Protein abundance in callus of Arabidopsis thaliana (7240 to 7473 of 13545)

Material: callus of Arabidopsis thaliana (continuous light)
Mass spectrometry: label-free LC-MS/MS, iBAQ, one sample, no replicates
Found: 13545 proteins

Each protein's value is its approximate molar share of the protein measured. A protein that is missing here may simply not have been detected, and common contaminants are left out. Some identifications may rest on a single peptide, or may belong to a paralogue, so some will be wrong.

PRXIID (Peroxiredoxin-2D): 5.9 ppm; POLL (DNA polymerase lambda): 5.9 ppm; At5g10020 (Probable inactive receptor kinase At5g10020): 5.9 ppm; At5g58300 (Probable inactive receptor kinase At5g58300): 5.9 ppm; ZW10 (Centromere/kinetochore protein zw10 homolog): 5.9 ppm; RAP (RAP domain-containing protein, chloroplastic): 5.9 ppm; At2g29260 (Tropinone reductase homolog At2g29260, chloroplastic): 5.9 ppm; At1g11800 (At1g11800/F25C20_3): 5.9 ppm; At2g34750 (RNA polymerase I specific transcription initiation factor RRN3 protein): 5.9 ppm; At1g01630 (Putative polyphosphoinositide binding protein): 5.9 ppm; At3g47490 (HNH endonuclease): 5.9 ppm; UGT80B1 (Sterol 3-beta-glucosyltransferase UGT80B1): 5.9 ppm; FIS1B (Mitochondrial fission 1 protein B): 5.9 ppm; CPK7 (Calcium-dependent protein kinase 7): 5.9 ppm; ATRX (Protein CHROMATIN REMODELING 20): 5.9 ppm; AAP1 (Amino acid permease 1): 5.9 ppm; MRG2 (Protein MRG2): 5.9 ppm; ATHB-17 (Homeobox-leucine zipper protein ATHB-17): 5.9 ppm; 2ODDC23.3 (Homoarginine-6-hydroxylase 2-ODD-C23.3): 5.9 ppm; NPF8.1 (Protein NRT1/ PTR FAMILY 8.1): 5.9 ppm; PHYA (Phytochrome A): 5.9 ppm; At1g72820 (Solute carrier family 25 member 44): 5.9 ppm.
At1g22060 (Sporulation-specific protein): 5.9 ppm; At2g04235 (Knl1 C-terminal RWD domain-containing protein): 5.9 ppm; TAF9 (Transcription initiation factor TFIID subunit 9): 5.9 ppm; At4g01210 (Uncharacterized protein AT4g01210): 5.9 ppm; PP2B11 (F-box protein PP2-B11): 5.9 ppm; CTL1 (Chitinase-like protein 1): 5.9 ppm; ATHB-53 (Homeobox-leucine zipper protein ATHB-53): 5.9 ppm; At4g14615 (Uncharacterized protein): 5.9 ppm; OEP164 (Outer envelope pore protein 16-4, chloroplastic): 5.9 ppm; GRIK2 (Serine/threonine-protein kinase GRIK2): 5.9 ppm; CLPX2 (CLP protease regulatory subunit CLPX2, mitochondrial): 5.9 ppm; At5g17010 (D-xylose-proton symporter-like 2): 5.9 ppm; GTE1 (Transcription factor GTE1): 5.9 ppm; At3g03140 (Uncharacterized protein At3g03140): 5.8 ppm; TET7 (Tetraspanin-7): 5.8 ppm; NRPE1 (DNA-directed RNA polymerase V subunit 1): 5.8 ppm; CPK8 (Calcium-dependent protein kinase 8): 5.8 ppm; ARAD2 (Probable arabinosyltransferase ARAD2): 5.8 ppm; AT5G47020: 5.8 ppm; AT5G35690: 5.8 ppm; At3g03120 (ADP-ribosylation factor): 5.8 ppm; ASK8 (Shaggy-related protein kinase theta): 5.8 ppm.
BPC6 (Protein BASIC PENTACYSTEINE6): 5.8 ppm; MYOB6 (Probable myosin-binding protein 6): 5.8 ppm; ABCI21 (ABC transporter I family member 21): 5.8 ppm; SHM6 (Serine hydroxymethyltransferase 6): 5.8 ppm; ABCC8 (ABC transporter C family member 8): 5.8 ppm; At5g04520 (3-oxoacyl-[acyl-carrier-protein] synthase-like protein): 5.8 ppm; FRS3 (Protein FAR1-RELATED SEQUENCE 3): 5.8 ppm; AT3G10040: 5.8 ppm; At4g11810 (SPX domain-containing membrane protein At4g11810): 5.8 ppm; ABCI1 (ABC transporter I family member 1): 5.8 ppm; At4g07950 (DNA-directed RNA polymerase subunit): 5.8 ppm; PUB41 (U-box domain-containing protein 41): 5.8 ppm; At4g20720 (GD3B): 5.8 ppm; FBX14 (F-box protein FBX14): 5.8 ppm; At4g36080 (ATM-like protein): 5.8 ppm; NAT5 (Nucleobase-ascorbate transporter 5): 5.8 ppm; At3g19300 (Protein kinase domain-containing protein): 5.8 ppm; HEXO2 (Beta-hexosaminidase 2): 5.8 ppm; At4g38225 (Glycerol kinase): 5.8 ppm; HHP3 (Heptahelical transmembrane protein 3): 5.8 ppm; PP2C68 (Probable protein phosphatase 2C 68): 5.8 ppm; ATR3 (NADPH-dependent diflavin oxidoreductase 1): 5.8 ppm.
WRKY50 (Probable WRKY transcription factor 50): 5.8 ppm; PHYL1.1 (Phytolongin Phyl1.1): 5.7 ppm; BHLH140 (Transcription factor bHLH140): 5.7 ppm; PME51 (Probable pectinesterase/pectinesterase inhibitor 51): 5.7 ppm; VIII-1 (Myosin-1): 5.7 ppm; At1g01770 (Propionyl-CoA carboxylase): 5.7 ppm; At5g07960 (Protein Asterix): 5.7 ppm; EMB86 (Alanine--tRNA ligase, chloroplastic/mitochondrial): 5.7 ppm; At3g44820 (BTB/POZ domain-containing protein At3g44820): 5.7 ppm; BAT1 (Brassinosteroid-related acyltransferase 1): 5.7 ppm; TPS10 (Probable alpha,alpha-trehalose-phosphate synthase [UDP-forming] 10): 5.7 ppm; At2g39750 (Probable methyltransferase PMT11): 5.7 ppm; RH34 (DEAD-box ATP-dependent RNA helicase 34): 5.7 ppm; At5g13590 (Uncharacterized protein): 5.7 ppm; HAB2 (Protein phosphatase 2C 7): 5.7 ppm; At3g29130 (KxDL motif protein): 5.7 ppm; DDA1 (DET1- and DDB1-associated protein 1): 5.7 ppm; At2g16880 (Pentatricopeptide repeat-containing protein At2g16880): 5.7 ppm; At5g06220 (Uncharacterized protein At5g06220): 5.7 ppm; ASN1 (Asparagine synthetase [glutamine-hydrolyzing] 1): 5.7 ppm; At4g08280 (Glutaredoxin-like protein): 5.7 ppm; JMJ31 (Lysine-specific demethylase JMJ31): 5.7 ppm.
SCL14 (Scarecrow-like protein 14): 5.7 ppm; At1g04830 (Ypt/Rab-GAP domain of gyp1p superfamily protein): 5.7 ppm; At4g28940 (Phosphorylase superfamily protein): 5.7 ppm; ARF7 (Auxin response factor 7): 5.7 ppm; KIN14A (Kinesin-like protein KIN-14A): 5.7 ppm; AIP1-1 (Actin-interacting protein 1-1): 5.7 ppm; At3g57930 ((thale cress) hypothetical protein): 5.7 ppm; RBL2 (RHOMBOID-like protein 2): 5.7 ppm; At3g51950 (Zinc finger CCCH domain-containing protein 46): 5.7 ppm; BHLH3 (Transcription factor bHLH3): 5.7 ppm; BZIP25 (Basic leucine zipper 25): 5.7 ppm; ZEP (Zeaxanthin epoxidase, chloroplastic): 5.7 ppm; PIRL3 (Plant intracellular Ras-group-related LRR protein 3): 5.7 ppm; PRP1 (Proline-rich protein 1): 5.7 ppm; At1g50660 (Uncharacterized protein): 5.7 ppm; At3g54680 (AT3g54680/T5N23_40): 5.7 ppm; At4g26650 (HnRNP-like protein): 5.7 ppm; GULLO2 (L-gulonolactone oxidase 2): 5.7 ppm; MED33B (Mediator of RNA polymerase II transcription subunit 33B): 5.7 ppm; CENPC (Centromere protein C): 5.7 ppm; SKL2 (Probable inactive shikimate kinase like 2, chloroplastic): 5.7 ppm; TUBG2 (Tubulin gamma-2 chain): 5.7 ppm.
PARG2 (Probable poly(ADP-ribose) glycohydrolase 2): 5.6 ppm; UGT76E4 (UDP-glycosyltransferase 76E4): 5.6 ppm; ABCF5 (ABC transporter F family member 5): 5.6 ppm; MRG1 (Protein MRG1): 5.6 ppm; S40-1 (Protein S40-1): 5.6 ppm; At3g04020 (DUF2470 domain-containing protein): 5.6 ppm; SGF29A (SAGA-associated factor 29 homolog A): 5.6 ppm; At2g29580 (Zinc finger CCCH domain-containing protein 25): 5.6 ppm; STR7 (Rhodanese-like domain-containing protein 7): 5.6 ppm; PAI2 (N-(5'-phosphoribosyl)anthranilate isomerase 2, chloroplastic): 5.6 ppm; At1g21480 (Exostosin family protein): 5.6 ppm; APC5 (Anaphase-promoting complex subunit 5): 5.6 ppm; CCR4-4 (Carbon catabolite repressor protein 4 homolog 4): 5.6 ppm; PXC2 (Leucine-rich repeat receptor-like protein kinase PXC2): 5.6 ppm; CGF2 (Chloroplast protein FOR GROWTH AND FERTILITY 2): 5.6 ppm; LECRK19 (L-type lectin-domain containing receptor kinase I.9): 5.6 ppm; At3g05100 (Methyltransferase type 12 domain-containing protein): 5.6 ppm; PCO2 (Plant cysteine oxidase 2): 5.6 ppm; JAL10 (Jacalin-related lectin 10): 5.6 ppm; ARPC3 (Actin-related protein 2/3 complex subunit 3): 5.6 ppm; GHR1 (LRR receptor-like serine/threonine-protein kinase GHR1): 5.6 ppm; At4g29670 (Thioredoxin-like 2-2, chloroplastic): 5.6 ppm.
At5g35680 (Eukaryotic translation initiation factor 4C): 5.6 ppm; At2g37160 (Uncharacterized protein At2g37160): 5.6 ppm; At2g05260 ((thale cress) hypothetical protein): 5.6 ppm; XI-I (Myosin-15): 5.6 ppm; NPF5.15 (Protein NRT1/ PTR FAMILY 5.15): 5.6 ppm; At4g14310 (KIN14B-interacting protein At4g14310): 5.6 ppm; BRIZ1 (BRAP2 RING ZnF UBP domain-containing protein 1): 5.6 ppm; At5g49950 (Alpha/beta-Hydrolases superfamily protein): 5.6 ppm; At1g04420 (Aldo/keto reducatase family protein): 5.6 ppm; AT3G43590: 5.6 ppm; RLT1 (Homeobox-DDT domain protein RLT1): 5.6 ppm; RRP6L3 (Protein RRP6-like 3): 5.6 ppm; PUMP5 (Mitochondrial uncoupling protein 5): 5.6 ppm; At5g51585 (Transmembrane protein): 5.6 ppm; At3g20170 (ARM repeat superfamily protein): 5.6 ppm; ICME (Isoprenylcysteine alpha-carbonyl methylesterase ICME): 5.5 ppm; ADF4 (Actin-depolymerizing factor 4): 5.5 ppm; SPI (Protein SPIRRIG): 5.5 ppm; MAPDA (N6-mAMP deaminase): 5.5 ppm; PV42A (SNF1-related protein kinase regulatory subunit gamma-like PV42a): 5.5 ppm; AIP2 (E3 ubiquitin-protein ligase AIP2): 5.5 ppm; PRA1H (PRA1 family protein H): 5.5 ppm.
At4g25870 (At4g25870): 5.5 ppm; At2g43235 (Phosphoribosylformylglycinamidine synthase): 5.5 ppm; RNS3 (Ribonuclease 3): 5.5 ppm; At3g44620 (acid phosphatase): 5.5 ppm; At5g22280 (Peptidyl-prolyl cis-trans isomerase G): 5.5 ppm; SOBIR1 (Leucine-rich repeat receptor-like serine/threonine/tyrosine-protein kinase SOBIR1): 5.5 ppm; At3g08910 (J domain-containing protein): 5.5 ppm; At1g28400 (F3M18.16): 5.5 ppm; SWC6 (SWR1 complex subunit 6): 5.5 ppm; CYP71B9 (Cytochrome P450 71B9): 5.5 ppm; At5g08270 (C5orf35): 5.5 ppm; At2g27000 (CYP705A8): 5.5 ppm; UBC16 (Probable ubiquitin-conjugating enzyme E2 16): 5.5 ppm; At1g24240 (At1g24240/F3I6_17): 5.5 ppm; At3g03010 (peptidyl-tRNA hydrolase): 5.5 ppm; At4g26160 (Thioredoxin-like 2-1, chloroplastic): 5.5 ppm; At3g04010 (glucan endo-1,3-beta-D-glucosidase): 5.5 ppm; At4g34290 ((thale cress) hypothetical protein): 5.5 ppm; At2g40630 (Uncharacterized conserved protein (UCP030365)): 5.5 ppm; RABA1G (Ras-related protein RABA1g): 5.5 ppm; UGT73D1 (UDP-glycosyltransferase 73D1): 5.5 ppm; At1g79020 (Enhancer of polycomb-like protein): 5.5 ppm.
ALD1 (Aminotransferase ALD1, chloroplastic): 5.5 ppm; FAP3 (Fatty-acid-binding protein 3, chloroplastic): 5.5 ppm; PME46 (Probable pectinesterase/pectinesterase inhibitor 46): 5.5 ppm; At1g72190 (D-isomer specific 2-hydroxyacid dehydrogenase family protein): 5.5 ppm; At5g42720 (Beta-1,3-glucanase-like protein): 5.5 ppm; ALA2 (Phospholipid-transporting ATPase 2): 5.5 ppm; At3g19430 (Late embryogenesis abundant protein-related / LEA protein-like protein): 5.5 ppm; NAC050 (NAC domain containing protein 50): 5.5 ppm; At3g19650 (At3g19650): 5.5 ppm; At3g23910 (HAPp48,5 protein): 5.4 ppm; At4g01985 (Transmembrane protein): 5.4 ppm; At4g14360 (Probable methyltransferase PMT3): 5.4 ppm; At4g17900 (Uncharacterized protein AT4g17900): 5.4 ppm; BIO3-BIO1 (Bifunctional dethiobiotin synthetase/7,8-diamino-pelargonic acid aminotransferase, mitochondrial): 5.4 ppm; At1g80160 (GLYI7): 5.4 ppm; GTE8 (Transcription factor GTE8): 5.4 ppm; MYC3 (Transcription factor MYC3): 5.4 ppm; BCHB (BEACH domain-containing protein B): 5.4 ppm; At3g56030 (Pentatricopeptide repeat-containing protein At3g56030, mitochondrial): 5.4 ppm; FLZ6 (FCS-Like Zinc finger 6): 5.4 ppm; PIE1 (Protein PHOTOPERIOD-INDEPENDENT EARLY FLOWERING 1): 5.4 ppm; DSEL (Phospholipase A1-IIgamma): 5.4 ppm.
At5g42290 (Uncharacterized protein): 5.4 ppm; At2g40430 (Ribosome biogenesis protein NOP53): 5.4 ppm; AHP1 (Histidine-containing phosphotransfer protein 1): 5.4 ppm; JKD (Zinc finger protein JACKDAW): 5.4 ppm; ORC2 (Origin of replication complex subunit 2): 5.4 ppm; PPC3 (Phosphoenolpyruvate carboxylase 3): 5.4 ppm; NET2D (Protein NETWORKED 2D): 5.4 ppm; At2g15320 (Leucine-rich repeat (LRR) family protein): 5.4 ppm; At5g35400 (tRNA pseudouridine synthase): 5.4 ppm; TOP1B (DNA topoisomerase 1 beta): 5.4 ppm; CG1 (Zinc finger CCCH domain-containing protein 16): 5.4 ppm; PTST2 (Protein PTST homolog 2, chloroplastic): 5.4 ppm; RP2 (Pyruvate, phosphate dikinase regulatory protein 2): 5.4 ppm; MTP9 (Metal tolerance protein 9): 5.4 ppm; At1g48650 (DExH-box ATP-dependent RNA helicase DExH3): 5.4 ppm; At2g20495 (Serine/Threonine-kinase): 5.4 ppm; ECI1 (Enoyl-CoA delta isomerase 1, peroxisomal): 5.4 ppm; At4g33945 (Armadillo repeat-containing protein 6): 5.3 ppm; At4g30150 (Urb2/Npa2 family protein): 5.3 ppm; AT5G43680: 5.3 ppm; TOPP6 (Serine/threonine-protein phosphatase PP1 isozyme 6): 5.3 ppm; MUR4 (UDP-arabinose 4-epimerase 1): 5.3 ppm.
AT3G60850: 5.3 ppm; PUMP2 (Mitochondrial uncoupling protein 2): 5.3 ppm; At5g05965 (Uncharacterized protein): 5.3 ppm; CAM7 (Calmodulin-7): 5.3 ppm; 4CLL9 (4-coumarate--CoA ligase-like 9): 5.3 ppm; COAD (Phosphopantetheine adenylyltransferase): 5.3 ppm; NBS1 (Nibrin homolog): 5.3 ppm; SEOB (Protein SIEVE ELEMENT OCCLUSION B): 5.3 ppm; At2g16250 (Probable LRR receptor-like serine/threonine-protein kinase At2g16250): 5.3 ppm; At1g07080 (At1g07080/F10K1_15): 5.3 ppm; TPR9: 5.3 ppm; At3g06340 (AT3G06340 protein): 5.3 ppm; AT1G79070: 5.3 ppm; TOPP5 (Serine/threonine-protein phosphatase PP1 isozyme 5): 5.3 ppm.